Title: Lipid species detected in human LIM1215 colon cancer cells by negative-mode reversed-phase LC-MS

LIM1215 is a human colorectal cancer cell line. Here it was grown as wild-type cells and as cells gene-edited to lose DHRS7B, a peroxisomal reductase involved in ether-linked phospholipid metabolism. The study links this metabolism to signalling by the nuclear receptor PPARγ. Lipids were extracted from cell pellets with chloroform and methanol, then separated on a C8 reversed-phase column before high-resolution mass spectrometry.

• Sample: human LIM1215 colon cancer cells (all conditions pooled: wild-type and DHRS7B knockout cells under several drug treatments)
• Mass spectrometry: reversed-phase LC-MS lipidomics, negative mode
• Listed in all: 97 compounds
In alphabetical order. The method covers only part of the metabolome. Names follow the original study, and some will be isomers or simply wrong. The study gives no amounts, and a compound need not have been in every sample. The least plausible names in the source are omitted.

• Cer 18:1;O2/16:0
• Cer 18:1;O2/22:0
• Cer 18:1;O2/24:0
• Cer 18:1;O2/24:1
• GM3 34:1;O2
• HexCer 18:1;O2/16:0
• HexCer 18:1;O2/22:0
• HexCer 18:1;O2/24:0
• HexCer 18:1;O2/24:1
• LPC 16:0
• LPC 16:1
• LPC 18:0
• LPC 18:1
• LPC 18:2
• LPC 20:3
• LPC 20:4
• LPE 16:0
• LPE 16:1
• LPE 18:0
• LPE 18:1
• LPE 18:2
• LPE 20:4
• LPI 18:0
• LPS 18:0
• LPS 18:1
• PC 14:0_16:0
• PC 14:0_16:1
• PC 16:0_16:0
• PC 16:0_16:1
• PC 16:0_18:0
• PC 16:0_22:5
• PC 16:1_18:1
• PC 16:1_18:2
• PC 18:0_20:3
• PC 18:0_22:5
• PC 18:0_22:6
• PC 18:1_18:1
• PC 18:1_18:2
• PC O-16:0/16:0
• PC O-16:0/16:1
• PC O-16:0/18:2
• PC O-16:0/20:4
• PC O-16:1/20:4
• PC O-18:0/18:1
• PC O-18:1/16:0
• PC O-18:1/18:1
• PC O-18:1/20:4
• PE 16:0_16:0
• PE 16:0_16:1
• PE 16:0_18:0
• PE 16:0_22:4
• PE 16:0_22:5
• PE 16:1_18:0
• PE 16:1_18:1
• PE 16:1_18:2
• PE 18:0_18:1
• PE 18:0_20:3
• PE 18:0_22:4
• PE 18:0_22:5
• PE 18:0_22:6
• PE 18:1_18:1
• PE 18:1_18:2
• PE 18:1_20:3
• PE 18:1_22:6
• PE O-16:1/16:0
• PE O-16:1/18:2
• PE O-16:1/22:4
• PE O-16:1_18:1
• PE O-16:1_20:4
• PE O-16:1_22:5
• PE O-18:1/16:0
• PE O-18:1/22:4
• PE O-18:1_22:5
• PG 16:0_16:0
• PG 16:0_16:1
• PG 16:0_18:1
• PG 16:1_18:1
• PG 18:1_18:1
• PG 18:1_18:2
• PI 16:0_16:1
• PI 16:0_18:1
• PI 16:0_20:3
• PI 16:0_20:4
• PI 16:1_18:1
• PI 18:0_18:1
• PI 18:0_20:3
• PI 18:0_22:4
• PI 18:0_22:5
• PI 18:1_18:1
• PI 18:1_20:3
• PI 18:1_20:4
• PS 18:0_20:3
• PS 18:0_20:4
• PS 18:0_22:4
• PS 18:0_22:5
• PS 18:0_22:6
• PS 18:1_18:1

The list covers the main membrane lipid classes: ceramides and hexosylceramides, lyso- and diacyl phosphatidylcholines, phosphatidylethanolamines, phosphatidylinositols, phosphatidylserines and phosphatidylglycerols. Ether-linked species are well represented, including polyunsaturated ether PCs such as PC O-16:0/20:4 and PC O-18:1/20:4, and PE plasmalogens. Identifications are putative library matches and are given without amounts.